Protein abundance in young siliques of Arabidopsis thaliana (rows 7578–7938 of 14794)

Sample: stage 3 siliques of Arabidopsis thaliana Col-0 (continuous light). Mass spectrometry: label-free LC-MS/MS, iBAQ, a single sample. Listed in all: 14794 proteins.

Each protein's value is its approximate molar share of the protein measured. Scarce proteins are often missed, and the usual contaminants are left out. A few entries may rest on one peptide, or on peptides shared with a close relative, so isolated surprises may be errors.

  RD19B Probable cysteine protease RD19B [7.3 ppm]
  At4g16710 (thale cress) hypothetical protein [7.3 ppm]
  At3g62810 (thale cress) hypothetical protein [7.3 ppm]
  At2g12550 Uncharacterized protein At2g12550 [7.3 ppm]
  CAP-D2 Condensin-1 complex subunit CAP-D2 [7.3 ppm]
  At3g29170 (thale cress) hypothetical protein [7.3 ppm]
  At1g47840 Hexokinase-like 1 protein [7.3 ppm]
  MEE4 NADH dehydrogenase [ubiquinone] 1 alpha subcomplex subunit 13-A [7.3 ppm]
  CCB4 Protein COFACTOR ASSEMBLY OF COMPLEX C SUBUNIT B CCB4, chloroplastic [7.3 ppm]
  At4g15420 Ubiquitin fusion degradation UFD1 family protein [7.3 ppm]
  At3g61370 Uncharacterized protein [7.3 ppm]
  HSP70-8 Heat shock 70 kDa protein 8 [7.3 ppm]
  BGLU16 Beta-glucosidase 16 [7.3 ppm]
  ENODL8 Early nodulin-like protein 8 [7.3 ppm]
  APUM5 Pumilio homolog 5 [7.3 ppm]
  ORC4 Origin of replication complex subunit 4 [7.3 ppm]
  AT5G37480 [7.3 ppm]
  CYP86A4 Cytochrome P450 86A4 [7.3 ppm]
  CPK4 Calcium-dependent protein kinase 4 [7.3 ppm]
  LLG2 GPI-anchored protein LLG2 [7.3 ppm]
  GFT1 GDP-fucose transporter 1 [7.3 ppm]
  KEA3 K(+) efflux antiporter 3, chloroplastic [7.3 ppm]
  GALT5 Hydroxyproline O-galactosyltransferase GALT5 [7.3 ppm]
  LTPG14 Non-specific lipid transfer protein GPI-anchored 14 [7.2 ppm]
  At2g05260 (thale cress) hypothetical protein [7.2 ppm]
  NFYB3 Nuclear transcription factor Y subunit B-3 [7.2 ppm]
  SBH1 Sphinganine C4-monooxygenase 1 [7.2 ppm]
  RVE4 Protein REVEILLE 4 [7.2 ppm]
  SAP1 Zinc finger A20 and AN1 domain-containing stress-associated protein 1 [7.2 ppm]
  SNAT2 GCN5-related N-acetyltransferase 1, chloroplastic [7.2 ppm]
  FTB Protein farnesyltransferase subunit beta [7.2 ppm]
  ZHD4 Zinc-finger homeodomain protein 4 [7.2 ppm]
  AT1G34770 [7.2 ppm]
  STL1 Probable glycosyltransferase STELLO1 [7.2 ppm]
  CIP111 Calmodulin-interacting protein 111 [7.2 ppm]
  At4g18593 Probable inactive dual specificity protein phosphatase-like At4g18593 [7.2 ppm]
  At4g23330 BLOC-1-related complex subunit 6 C-terminal helix domain-containing protein [7.2 ppm]
  PHO1-H5 Phosphate transporter PHO1 homolog 5 [7.2 ppm]
  EHD2 EH domain-containing protein 2 [7.2 ppm]
  MED15A Mediator of RNA polymerase II transcription subunit 15a [7.2 ppm]
  At5g12260 Uncharacterized protein [7.2 ppm]
  DDA1 DET1- and DDB1-associated protein 1 [7.2 ppm]
  RH17 DEAD-box ATP-dependent RNA helicase 17 [7.2 ppm]
  At1g60690 Probable aldo-keto reductase 3 [7.2 ppm]
  SLK2 Probable transcriptional regulator SLK2 [7.2 ppm]
  At4g17940 Uncharacterized protein AT4g17940 [7.2 ppm]
  FUT13 Alpha-(1,4)-fucosyltransferase [7.2 ppm]
  At3g54980 Pentatricopeptide repeat-containing protein At3g54980, mitochondrial [7.2 ppm]
  PGR3 Pentatricopeptide repeat-containing protein At4g31850, chloroplastic [7.2 ppm]
  At1g32360 Zinc finger CCCH domain-containing protein 12 [7.2 ppm]
  QQT1 GPN-loop GTPase QQT1 [7.2 ppm]
  At5g08630 Uncharacterized protein At5g08630 [7.2 ppm]
  At5g62550 Microtubule-associated futsch-like protein [7.2 ppm]
  RTM1 Protein RESTRICTED TEV MOVEMENT 1 [7.2 ppm]
  ELP5 Elongator complex protein 5 [7.2 ppm]
  RNL tRNA ligase 1 [7.2 ppm]
  PHYE Phytochrome E [7.2 ppm]
  At1g65280 DNAJ heat shock N-terminal domain-containing protein [7.2 ppm]
  At5g39840 DExH-box ATP-dependent RNA helicase DExH18, mitochondrial [7.2 ppm]
  MORF4 Multiple organellar RNA editing factor 4, mitochondrial [7.2 ppm]
  At5g01200 (thale cress) hypothetical protein [7.2 ppm]
  At3g61080 Protein-ribulosamine 3-kinase, chloroplastic [7.2 ppm]
  At3g28750 Uncharacterized protein [7.1 ppm]
  CDS2 Phosphatidate cytidylyltransferase 2 [7.1 ppm]
  At3g49000 DNA-directed RNA polymerase III subunit RPC3 [7.1 ppm]
  At4g01870 TolB protein-like protein [7.1 ppm]
  TBL25 Protein trichome birefringence-like 25 [7.1 ppm]
  ICS1 Isochorismate synthase 1, chloroplastic [7.1 ppm]
  EEN Protein EIN6 ENHANCER [7.1 ppm]
  ATMAP4K [7.1 ppm]
  At3g19650 At3g19650 [7.1 ppm]
  At5g28830 Calcium-binding EF hand family protein [7.1 ppm]
  SEC5B Exocyst complex component SEC5B [7.1 ppm]
  GRP17 Tapetal oleosin GRP-17 [7.1 ppm]
  RD29A Low-temperature-induced 78 kDa protein [7.1 ppm]
  MCU2 Calcium uniporter protein 2, mitochondrial [7.1 ppm]
  UGE5 UDP-glucose 4-epimerase 5 [7.1 ppm]
  TRZ3 tRNase Z TRZ3, mitochondrial [7.1 ppm]
  ALA1 Phospholipid-transporting ATPase 1 [7.1 ppm]
  SPS4 Sucrose-phosphate synthase 4 [7.1 ppm]
  AT3G62860 [7.1 ppm]
  PME32 Probable pectinesterase/pectinesterase inhibitor 32 [7.1 ppm]
  LTPG11 Non-specific lipid transfer protein GPI-anchored 11 [7.1 ppm]
  MKK4 Mitogen-activated protein kinase kinase 4 [7.1 ppm]
  AT5G01970 [7.1 ppm]
  At1g10350 J domain-containing protein [7.1 ppm]
  At1g68650 GDT1-like protein 5 [7.1 ppm]
  SAP9 Zinc finger A20 and AN1 domain-containing stress-associated protein 9 [7.1 ppm]
  ARASP Membrane metalloprotease ARASP, chloroplastic [7.1 ppm]
  PERK6 Putative proline-rich receptor-like protein kinase PERK6 [7.1 ppm]
  ZHD5 Zinc-finger homeodomain protein 5 [7.1 ppm]
  At4g33945 Armadillo repeat-containing protein 6 [7.1 ppm]
  TPS8 Probable alpha,alpha-trehalose-phosphate synthase [UDP-forming] 8 [7.1 ppm]
  PP16-1 16 kDa phloem protein 1 [7.1 ppm]
  BZIP68 bZIP transcription factor 68 [7.1 ppm]
  NET1D Protein NETWORKED 1D [7.1 ppm]
  At5g35400 tRNA pseudouridine synthase [7.1 ppm]
  At4g01700 Glycoside hydrolase family 19 catalytic domain-containing protein [7.1 ppm]
  HUB2 E3 ubiquitin-protein ligase BRE1-like 2 [7.1 ppm]
  CYP72A7 [7.1 ppm]
  At4g05090 Putative 3'(2'),5'-bisphosphate nucleotidase, mitochondrial [7.1 ppm]
  CKB3 Casein kinase II subunit beta-3 [7.1 ppm]
  TBL14 Protein trichome birefringence-like 14 [7.1 ppm]
  At3g23020 Pentatricopeptide repeat-containing protein At3g23020 [7.1 ppm]
  AT5G07980 [7.1 ppm]
  MLO8 MLO-like protein 8 [7.1 ppm]
  At2g02780 Probable LRR receptor-like serine/threonine-protein kinase At2g02780 [7 ppm]
  GYRBC DNA gyrase subunit B, chloroplastic [7 ppm]
  PARP1 Poly [ADP-ribose] polymerase 1 [7 ppm]
  ULP1A Ubiquitin-like-specific protease 1A [7 ppm]
  At3g50560 AT3g50560/T20E23_160 [7 ppm]
  At4g26160 Thioredoxin-like 2-1, chloroplastic [7 ppm]
  APC7 Anaphase-promoting complex subunit 7 [7 ppm]
  At5g40020 Thaumatin-like protein [7 ppm]
  At2g04500 Cysteine/Histidine-rich C1 domain family protein [7 ppm]
  ABCB9 ABC transporter B family member 9 [7 ppm]
  AT3G48050 [7 ppm]
  At3g25840 Protein kinase like protein [7 ppm]
  RUK Serine/threonine-protein kinase RUNKEL [7 ppm]
  At5g57610 Protein kinase domain-containing protein [7 ppm]
  At5g35200 Putative clathrin assembly protein At5g35200 [7 ppm]
  CRS2A Chloroplastic group IIB intron splicing facilitator CRS2-A, chloroplastic [7 ppm]
  DR1 Protein Dr1 homolog [7 ppm]
  At3g20890 RNA-binding (RRM/RBD/RNP motifs) family protein [7 ppm]
  QSOX1 Sulfhydryl oxidase 1 [7 ppm]
  EXPA10 Expansin-A10 [7 ppm]
  NSUN5 25S rRNA (cytosine-C(5))-methyltransferase NSUN5 [7 ppm]
  At2g33435 (thale cress) hypothetical protein [7 ppm]
  UBA1B UBP1-associated proteins 1B [7 ppm]
  At4g05150 Uncharacterized protein AT4g05150 [7 ppm]
  TBL12 Protein trichome birefringence-like 12 [7 ppm]
  At1g14430 Glyoxal oxidase-related protein [7 ppm]
  At5g12270 1-AMINOCYCLOPROPANE-1-CARBOXYLATE OXIDASE-like protein [7 ppm]
  PAT18 Protein S-acyltransferase 18 [7 ppm]
  At2g28360 SIT4 phosphatase-associated family protein [6.9 ppm]
  SRK2D Serine/threonine-protein kinase SRK2D [6.9 ppm]
  At5g11760 (thale cress) hypothetical protein [6.9 ppm]
  EZA1 Histone-lysine N-methyltransferase EZA1 [6.9 ppm]
  AHA9 ATPase 9, plasma membrane-type [6.9 ppm]
  At4g24930 Thylakoid lumenal 17.9 kDa protein, chloroplastic [6.9 ppm]
  At3g17330 YTH domain-containing family protein [6.9 ppm]
  ATG18A Autophagy-related protein 18a [6.9 ppm]
  At3g17340 ARM repeat superfamily protein [6.9 ppm]
  At1g15060 Alpha/beta hydrolase family protein [6.9 ppm]
  AT5G17910 [6.9 ppm]
  ARI5 Probable E3 ubiquitin-protein ligase ARI5 [6.9 ppm]
  MAP2A Methionine aminopeptidase 2A [6.9 ppm]
  XI-E Myosin-11 [6.9 ppm]
  At1g17640 RRM domain-containing protein [6.9 ppm]
  At5g35735 Cytochrome b561 and DOMON domain-containing protein At5g35735 [6.9 ppm]
  MORC6 Protein MICRORCHIDIA 6 [6.9 ppm]
  At1g48450 Alanine-tRNA ligase, putative (DUF760) [6.9 ppm]
  At5g64816 Uncharacterized protein At5g64816 [6.9 ppm]
  At1g30320 Remorin family protein [6.9 ppm]
  NFXL1 NF-X1-type zinc finger protein NFXL1 [6.9 ppm]
  BAGP1 BAG-associated GRAM protein 1 [6.9 ppm]
  SMO1-1 Methylsterol monooxygenase 1-1 [6.9 ppm]
  PAP11 Probable plastid-lipid-associated protein 11, chloroplastic [6.9 ppm]
  RRA2 Arabinosyltransferase RRA2 [6.9 ppm]
  At4g14096 F-box/LRR-repeat protein At4g14096 [6.9 ppm]
  At1g36320 Uncharacterized protein [6.9 ppm]
  MMS21 E3 SUMO-protein ligase MMS21 [6.9 ppm]
  At4g28200 Uncharacterized protein At4g28200 [6.9 ppm]
  LTPG7 Non-specific lipid transfer protein GPI-anchored 7 [6.9 ppm]
  At3g03090 D-xylose-proton symporter-like 1 [6.9 ppm]
  RAD50 DNA repair protein RAD50 [6.9 ppm]
  CYS2 Cysteine proteinase inhibitor 2 [6.9 ppm]
  At2g27000 CYP705A8 [6.9 ppm]
  APT5 Adenine phosphoribosyltransferase 5 [6.9 ppm]
  RRP44A Exosome complex exonuclease RRP44 homolog A [6.9 ppm]
  At5g04070 At5g04070 [6.8 ppm]
  At4g13110 Uncharacterized protein At4g13110 [6.8 ppm]
  TBL24 Protein trichome birefringence-like 24 [6.8 ppm]
  EDR2 Protein ENHANCED DISEASE RESISTANCE 2 [6.8 ppm]
  At5g26330 At5g26330 [6.8 ppm]
  At5g65650 Uncharacterized protein [6.8 ppm]
  At3g24360 3-hydroxyisobutyryl-CoA hydrolase-like protein 4, mitochondrial [6.8 ppm]
  CCR4-6 Carbon catabolite repressor protein 4 homolog 6 [6.8 ppm]
  At4g13400 Uncharacterized protein AT4g13400 [6.8 ppm]
  GC2 Golgin candidate 2 [6.8 ppm]
  At4g18230 UDP-N-acetylglucosamine transferase subunit ALG14 [6.8 ppm]
  At1g20730 Transport/golgi organization-like protein, putative (DUF833) [6.8 ppm]
  NAC053 NAC domain-containing protein 53 [6.8 ppm]
  VOZ2 Transcription factor VOZ2 [6.8 ppm]
  RH36 DEAD-box ATP-dependent RNA helicase 36 [6.8 ppm]
  MED23 Mediator of RNA polymerase II transcription subunit 23 [6.8 ppm]
  HAB1 Protein phosphatase 2C 16 [6.8 ppm]
  At2g26470 Uncharacterized protein At2g26470 [6.8 ppm]
  LACS3 Long chain acyl-CoA synthetase 3 [6.8 ppm]
  At3g07790 (thale cress) hypothetical protein [6.8 ppm]
  LPCAT2 Lysophospholipid acyltransferase 2 [6.8 ppm]
  KIN7I Kinesin-like protein KIN-7I [6.8 ppm]
  IRX9H Probable beta-1,4-xylosyltransferase IRX9H [6.8 ppm]
  BUB3.3 Mitotic checkpoint protein BUB3.3 [6.8 ppm]
  At5g05990 AT5g05990/K18J17_19 [6.8 ppm]
  At3g09250 Nuclear transport factor 2 (NTF2) family protein [6.8 ppm]
  PP2C42 Probable protein phosphatase 2C 42 [6.8 ppm]
  At3g16560 Probable protein phosphatase 2C 40 [6.8 ppm]
  BGAL15 Beta-galactosidase 15 [6.8 ppm]
  XPB2 General transcription and DNA repair factor IIH helicase/translocase subunit XPB2 [6.8 ppm]
  HAB2 Protein phosphatase 2C 7 [6.8 ppm]
  TOL4 TOM1-like protein 4 [6.8 ppm]
  PRP40C Pre-mRNA-processing protein 40C [6.8 ppm]
  MDN1 Midasin [6.8 ppm]
  RPN5B 26S proteasome non-ATPase regulatory subunit 12 homolog B [6.8 ppm]
  PCAP2 Plasma membrane-associated cation-binding protein 2 [6.8 ppm]
  PAP27 Probable inactive purple acid phosphatase 27 [6.8 ppm]
  At5g06220 Uncharacterized protein At5g06220 [6.8 ppm]
  At5g10910 MraW methylase family protein [6.8 ppm]
  CPK28 Calcium-dependent protein kinase 28 [6.8 ppm]
  At4g22740 Glycine-rich protein [6.8 ppm]
  At1g19170 (thale cress) hypothetical protein [6.8 ppm]
  At5g08500 Transmembrane CLPTM1 family protein [6.8 ppm]
  NRPE5C DNA-directed RNA polymerase V subunit 5C [6.7 ppm]
  At2g39855 Uncharacterized protein [6.7 ppm]
  At2g15440 Uncharacterized protein [6.7 ppm]
  NDA1 Internal alternative NAD(P)H-ubiquinone oxidoreductase A1, mitochondrial [6.7 ppm]
  At1g73200 SMP-LTD domain-containing protein [6.7 ppm]
  At3g49645 FAD-binding protein [6.7 ppm]
  At1g62010 Mitochondrial transcription termination factor family protein [6.7 ppm]
  FAS2 Chromatin assembly factor 1 subunit FAS2 [6.7 ppm]
  TTN9 [6.7 ppm]
  At1g67590 Remorin C-terminal domain-containing protein [6.7 ppm]
  At3g01328 ECA1-like gametogenesis related family protein [6.7 ppm]
  At3g06310 NADH dehydrogenase [ubiquinone] 1 alpha subcomplex subunit 8-A [6.7 ppm]
  At1g61240 Lysine ketoglutarate reductase trans-splicing-like protein (DUF707) [6.7 ppm]
  At5g35740 X8 domain-containing protein [6.7 ppm]
  AAE6 Probable acyl-activating enzyme 6 [6.7 ppm]
  At4g28000 P-loop containing nucleoside triphosphate hydrolases superfamily protein [6.7 ppm]
  At1g23600 Expressed protein [6.7 ppm]
  EXL1 Protein EXORDIUM-like 1 [6.7 ppm]
  HEMA2 Glutamyl-tRNA reductase 2, chloroplastic [6.7 ppm]
  At4g26480 KH domain-containing protein At4g26480 [6.7 ppm]
  ABCB4 ABC transporter B family member 4 [6.7 ppm]
  NOF1 Protein NUCLEOLAR FACTOR 1 [6.7 ppm]
  DTX37 Protein DETOXIFICATION 37 [6.7 ppm]
  CXE1 Probable carboxylesterase 1 [6.7 ppm]
  NPC3 Non-specific phospholipase C3 [6.7 ppm]
  CML42 Calcium-binding protein CML42 [6.7 ppm]
  At4g02630 non-specific serine/threonine protein kinase [6.7 ppm]
  STR7 Rhodanese-like domain-containing protein 7 [6.7 ppm]
  At4g36010 Pathogenesis-related thaumatin superfamily protein [6.6 ppm]
  At4g35750 AT4G35750 protein [6.6 ppm]
  AT4G29960 [6.6 ppm]
  KIN14N Kinesin-like protein KIN-14N [6.6 ppm]
  ENAP2 Trihelix transcription factor ENAP2 [6.6 ppm]
  At5g18940 At5g18940 [6.6 ppm]
  At2g32450 Uncharacterized TPR repeat-containing protein At2g32450 [6.6 ppm]
  TADA tRNA(adenine(34)) deaminase, chloroplastic [6.6 ppm]
  At4g28830 Methyltransferase-like protein 5 [6.6 ppm]
  At5g66010 RRM domain-containing protein [6.6 ppm]
  FUT3 Fucosyltransferase 3 [6.6 ppm]
  At1g75130 Putative cytochrome P450 [6.6 ppm]
  CRR6 Protein CHLORORESPIRATORY REDUCTION 6, chloroplastic [6.6 ppm]
  ADF1 Actin-depolymerizing factor 1 [6.6 ppm]
  IJ Protein Iojap, chloroplastic [6.6 ppm]
  At5g55960 Transmembrane protein 245 [6.6 ppm]
  At3g17130 Plant invertase/pectin methylesterase inhibitor superfamily protein [6.6 ppm]
  At1g63820 CCT motif family protein [6.6 ppm]
  NEK5 Serine/threonine-protein kinase Nek5 [6.6 ppm]
  ATG8E Autophagy-related protein 8e [6.6 ppm]
  At3g52760 Protein YIP [6.6 ppm]
  EFM Myb family transcription factor EFM [6.6 ppm]
  At2g23890 Uncharacterized protein At2g23890 [6.6 ppm]
  MSH2 DNA mismatch repair protein MSH2 [6.6 ppm]
  At2g03933 Defensin-like protein 59 [6.6 ppm]
  CDKB2-2 Cyclin-dependent kinase B2-2 [6.6 ppm]
  TGD4 Protein TRIGALACTOSYLDIACYLGLYCEROL 4, chloroplastic [6.6 ppm]
  PCO1 Plant cysteine oxidase 1 [6.6 ppm]
  At1g58280 Phosphoglycerate mutase-like protein 2 [6.6 ppm]
  BPC2 Protein BASIC PENTACYSTEINE2 [6.6 ppm]
  BHLH13 Transcription factor bHLH13 [6.6 ppm]
  At4g22000 (thale cress) hypothetical protein [6.6 ppm]
  RLK [6.6 ppm]
  At3g24180 Non-lysosomal glucosylceramidase [6.6 ppm]
  SBE3 1,4-alpha-glucan-branching enzyme 3, chloroplastic/amyloplastic [6.6 ppm]
  TFB1-1 General transcription and DNA repair factor IIH subunit TFB1-1 [6.6 ppm]
  RALFL4 Protein RALF-like 4 [6.6 ppm]
  ABCC8 ABC transporter C family member 8 [6.6 ppm]
  ROS3 Protein REPRESSOR OF SILENCING 3 [6.6 ppm]
  AT5G57960 [6.6 ppm]
  At2g46560 Uncharacterized protein At2g46560 [6.6 ppm]
  At3g19550 Glutamate racemase [6.6 ppm]
  At5g66810 CTLH domain-containing protein [6.6 ppm]
  PIRL3 Plant intracellular Ras-group-related LRR protein 3 [6.6 ppm]
  NIC2 Nicotinamidase 2 [6.6 ppm]
  PDLP5 Plasmodesmata-located protein 5 [6.5 ppm]
  HCC2 Protein SCO1 homolog 2, mitochondrial [6.5 ppm]
  HIPP06 Heavy metal-associated isoprenylated plant protein 6 [6.5 ppm]
  SCPL40 Serine carboxypeptidase-like 40 [6.5 ppm]
  At4g00231 MEE50 [6.5 ppm]
  At5g42235 Defensin-like protein 116 [6.5 ppm]
  TOC90 Translocase of chloroplast 90, chloroplastic [6.5 ppm]
  At3g17430 Probable sugar phosphate/phosphate translocator At3g17430 [6.5 ppm]
  At2g34357 ARM repeat superfamily protein [6.5 ppm]
  QKY Protein QUIRKY [6.5 ppm]
  At1g10380 non-specific serine/threonine protein kinase [6.5 ppm]
  At4g19450 Major facilitator superfamily protein [6.5 ppm]
  ZIP11 Zinc transporter 11 [6.5 ppm]
  At2g38870 Protease inhibitor [6.5 ppm]
  At5g06590 Uncharacterized protein [6.5 ppm]
  At1g69680 (thale cress) hypothetical protein [6.5 ppm]
  SUS6 Sucrose synthase 6 [6.5 ppm]
  AT4G14350 [6.5 ppm]
  CKL8 Casein kinase 1-like protein 8 [6.5 ppm]
  At1g28140 F3H9.20 protein [6.5 ppm]
  NAGS1 Probable amino-acid acetyltransferase NAGS1, chloroplastic [6.5 ppm]
  At5g60680 Senescence regulator [6.5 ppm]
  At4g33140 AT4g33140/F4I10_70 [6.5 ppm]
  GRXC14 Glutaredoxin-C14 [6.5 ppm]
  AT1G28760 [6.5 ppm]
  TBL42 Protein trichome birefringence-like 42 [6.5 ppm]
  At4g29033 Putative defensin-like protein 31 [6.5 ppm]
  KLCR3 Protein KINESIN LIGHT CHAIN-RELATED 3 [6.5 ppm]
  AT4G16100 [6.5 ppm]
  FD2 Ferredoxin-2, chloroplastic [6.5 ppm]
  At2g40110 Protein yippee-like [6.5 ppm]
  CXE16 Probable carboxylesterase 16 [6.5 ppm]
  At3g08020 PHD finger family protein [6.5 ppm]
  At1g13830 Carbohydrate-binding X8 domain superfamily protein [6.4 ppm]
  At3g19870 AP-5 complex subunit beta-like protein [6.4 ppm]
  AT5G62030 [6.4 ppm]
  At2g34570 Uncharacterized protein At2g34570 [6.4 ppm]
  At3g02490 Pentatricopeptide repeat-containing protein At3g02490, mitochondrial [6.4 ppm]
  At3g49540 (thale cress) hypothetical protein [6.4 ppm]
  APD2 E3 ubiquitin-protein ligase APD2 [6.4 ppm]
  At5g23920 DUF7733 domain-containing protein [6.4 ppm]
  At4g21520 Uncharacterized protein [6.4 ppm]
  PIP2-8 Probable aquaporin PIP2-8 [6.4 ppm]
  At1g09520 (thale cress) hypothetical protein [6.4 ppm]
  BRIZ1 BRAP2 RING ZnF UBP domain-containing protein 1 [6.4 ppm]
  DYW7 Pentatricopeptide repeat-containing protein At1g19720 [6.4 ppm]
  BLOS2 Biogenesis of lysosome-related organelles complex 1 subunit 2 [6.4 ppm]
  COPT1 Copper transporter 1 [6.4 ppm]
  AAP19-2 AP-1 complex subunit sigma-2 [6.4 ppm]
  At1g45110 Tetrapyrrole methylase domain-containing protein [6.4 ppm]
  At3g48120 Serine/arginine-rich splicing factor [6.4 ppm]
  At1g24000 Uncharacterized protein At1g24000 [6.4 ppm]
  At5g66670 UPF0496 protein At5g66670 [6.4 ppm]
  PNSL3 Photosynthetic NDH subunit of lumenal location 3, chloroplastic [6.4 ppm]
  At2g02730 (thale cress) hypothetical protein [6.4 ppm]
  ALA2 Phospholipid-transporting ATPase 2 [6.4 ppm]
  CYSTM9 Protein CYSTEINE-RICH TRANSMEMBRANE MODULE 9 [6.4 ppm]
  TUBA6 Tubulin alpha-6 chain [6.4 ppm]
  CDKB1-2 Cyclin-dependent kinase B1-2 [6.4 ppm]
  TAF7 Transcription initiation factor TFIID subunit 7 [6.4 ppm]
  At5g09310 Probable gamma-secretase subunit PEN-2 [6.4 ppm]
  At3g27325 GPI inositol-deacylase [6.4 ppm]
  FOLB1 Dihydroneopterin aldolase 1 [6.4 ppm]
  At1g73930 AT1G73930 protein [6.4 ppm]
  At2g37160 Uncharacterized protein At2g37160 [6.4 ppm]
  At2g43180 Phosphoenolpyruvate carboxylase family protein [6.4 ppm]
  NRPC1 DNA-directed RNA polymerase III subunit 1 [6.4 ppm]
  At2g45630 Putative glycerate dehydrogenase [6.4 ppm]
  At4g38670 Thaumatin-like protein [6.4 ppm]
  At1g80700 F23A5.5 [6.4 ppm]
  At3g17230 (thale cress) hypothetical protein [6.4 ppm]
  At5g57830 (thale cress) hypothetical protein [6.4 ppm]
  AT5G46870 [6.4 ppm]
  At5g19300 At5g19300 [6.4 ppm]
  At4g26190 Uncharacterized protein At4g26190 [6.4 ppm]